== Metabolites detected in glucose-grown Saccharomyces cerevisiae cells by flow-injection mass spectrometry ==

Budding yeast cells, both wild type and strains carrying cysteine-to-serine mutations (C49S or C171S) in the peroxiredoxin Tsa1, were grown on minimal medium with glucose and extracted with hot ethanol. Tsa1 reduces hydrogen peroxide using two cysteines and can form mixed disulfides with other proteins, including the pentose phosphate pathway enzyme Gnd1. Extracts were infused directly into a time-of-flight mass spectrometer without chromatography, and ions were annotated by mass against the yeast metabolic reactions in KEGG.

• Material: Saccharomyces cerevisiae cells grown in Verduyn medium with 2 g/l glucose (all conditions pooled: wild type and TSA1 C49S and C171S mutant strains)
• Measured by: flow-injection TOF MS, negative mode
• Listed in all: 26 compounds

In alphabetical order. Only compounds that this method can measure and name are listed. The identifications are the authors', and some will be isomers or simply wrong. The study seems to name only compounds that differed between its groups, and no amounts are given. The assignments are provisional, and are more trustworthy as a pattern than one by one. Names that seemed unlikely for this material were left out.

• 3-Methyl-2-oxobutanoic acid
• 4-Methyl-2-oxopentanoic acid or 3-Methyl-2-oxopentanoic acid
• Acetic acid or Glycolaldehyde
• ADP or dGDP
• Alanine or beta-Alanine
• AMP or dGMP
• ATP or dGTP
• Citric acid or Isocitric acid
• Disaccharide
• Gluconic acid
• Hexose
• Hexose diphosphate
• Hexose phosphate
• Leucine or Isoleucine
• Mannitol or Sorbitol
• Mevalonic acid
• Pentose phosphate
• Phenylalanine
• Proline
• Pyruvic acid or 3-Oxopropanoic acid
• Serine
• Shikimic acid
• Succinic acid or Methylmalonic acid
• Threonine
• UDP-glucose or UDP-galactose
• Uridine

The names cover glycolysis, the pentose phosphate pathway and the TCA cycle (hexose phosphates, pentose phosphate, pyruvate, citrate), together with amino acids, branched-chain keto acids and nucleotides. Because identification rests on mass alone, isomers such as hexoses, leucine and isoleucine, or citrate and isocitrate cannot be told apart, and each such name stands for the whole group.